SM 36:3;O2

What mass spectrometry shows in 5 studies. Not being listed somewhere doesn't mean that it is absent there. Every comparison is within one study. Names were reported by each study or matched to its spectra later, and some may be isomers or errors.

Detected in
• blood plasma (Homo sapiens); 2 studies
• blood serum (Homo sapiens); 2 studies
• Huh7 cells (Homo sapiens); 1 study